**PE P-18:0_22:4**

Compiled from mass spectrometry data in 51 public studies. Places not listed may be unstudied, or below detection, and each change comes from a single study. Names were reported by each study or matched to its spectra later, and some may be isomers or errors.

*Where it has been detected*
• blood plasma (Homo sapiens) | 4 studies
• brain (Mus musculus) | 4 studies
• liver (Mus musculus) | 3 studies
• blood serum (Homo sapiens) | 2 studies
• mesenteric adipose tissue (Sus scrofa) | 2 studies
• omental adipose tissue (Sus scrofa) | 2 studies
• subcutaneous adipose tissue (Sus scrofa) | 2 studies
• pericardial adipose tissue (Sus scrofa) | 2 studies
• retroperitoneal adipose tissue (Sus scrofa) | 2 studies
• subcutaneous adipose tissue (Anser cygnoides) | 1 study
• visceral adipose tissue (Anser cygnoides) | 1 study
• coelomic fluid (Azumapecten farreri) | 1 study
• HCT116 cells (Homo sapiens) | 1 study
• iPSC-derived brain organoids (Homo sapiens) | 1 study
• left atrial appendage (Homo sapiens) | 1 study
• 786-O xenograft tumor (Homo sapiens with Mus musculus) | 1 study
• SH-SY5Y cells (Homo sapiens) | 1 study
• saliva (Homo sapiens) | 1 study
• red blood cells (Homo sapiens) | 1 study
• gingiva (Homo sapiens) | 1 study
• oropharynx (Homo sapiens) | 1 study
• meningioma (Homo sapiens) | 1 study
• MRC-5 cells (Homo sapiens) | 1 study
• MRC-5 cells (Homo sapiens with Human betaherpesvirus 5) | 1 study
• OVCAR-8 cells (Homo sapiens) | 1 study
• cerebral cortex (Homo sapiens) | 1 study
• corpus callosum (Homo sapiens) | 1 study
• PANC-1 cells (Homo sapiens) | 1 study
• SW1990 cells (Homo sapiens) | 1 study
• embryonic fibroblasts (Mus musculus) | 1 study
• EO771 cells (Mus musculus) | 1 study
• blood serum (Mus musculus) | 1 study
• tumor-associated macrophages (Mus musculus) | 1 study
• blood plasma (Mus musculus) | 1 study
• skin (Mus musculus) | 1 study
• colon (Mus musculus) | 1 study
• C2C12 cells (Mus musculus) | 1 study
• heart (Mus musculus) | 1 study
• kidney (Mus musculus) | 1 study
• testis (Mus musculus) | 1 study
• inguinal white adipose tissue (Mus musculus) | 1 study
• gonadal white adipose tissue (Mus musculus) | 1 study
• cerebral cortex (Mus musculus) | 1 study
• retina (Mus musculus) | 1 study
• skeletal muscle satellite cells (Ovis aries) | 1 study
• subcutaneous adipose tissue (Ovis aries) | 1 study
• omental adipose tissue (Ovis aries) | 1 study
• mesenteric adipose tissue (Ovis aries) | 1 study
• left ventricle (Papio anubis) | 1 study
• blood serum (Rattus norvegicus) | 1 study
• blood plasma (Rattus norvegicus) | 1 study
• inguinal white adipose tissue (Rattus norvegicus) | 1 study
• backfat (Sus scrofa) | 1 study
• abdominal subcutaneous adipose tissue (Sus scrofa) | 1 study
• perivascular adipose tissue (Sus scrofa) | 1 study
• bone marrow adipose tissue (Sus scrofa) | 1 study
• epicardial adipose tissue (Sus scrofa) | 1 study
• intermuscular adipose tissue (Sus scrofa) | 1 study
• mammary adipose tissue (Sus scrofa) | 1 study
• perirenal adipose tissue (Sus scrofa) | 1 study
• spleen-associated adipose tissue (Sus scrofa) | 1 study
• liver (Sus scrofa) | 1 study
• blubber (Tursiops truncatus) | 1 study

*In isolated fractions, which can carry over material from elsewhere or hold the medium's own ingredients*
• U251 cells, Golgi apparatus (Homo sapiens) | 1 study
• U251 cells, endoplasmic reticulum (Homo sapiens) | 1 study
• brain, Golgi apparatus (Homo sapiens) | 1 study

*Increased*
• palmitoleic acid (5 µM, 2 days) vs DMSO, in mouse EO771 breast cancer cells: 2.3x (n=3)
• high-fat diet vs normal control chow, in kidneys of 8-month-old female C57BL/6J mice: 2x (n=3)

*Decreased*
• breast cancer vs healthy controls, in blood serum of adult women: 1.9x (n=27)
• ECI2 overexpression vs negative control vector, in human HCT116 colorectal cancer cells: 1.7x (n=3)
• PEX3 knockout vs non-targeting control, both uninfected, in human MRC-5 lung fibroblasts: 1.8x (n=3)
• PEX3 knockout vs non-targeting control, both HCMV-infected, in human MRC-5 lung fibroblasts: 1.7x (n=3)
• 1 µM IKE vs DMSO (24 h), in human SU-DHL-6 diffuse large B cell lymphoma cells: 1.8x (n=3)

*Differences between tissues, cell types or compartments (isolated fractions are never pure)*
• epicardial vs abdominal subcutaneous adipose tissue, wild type, in Sus scrofa: 4x higher (n=3)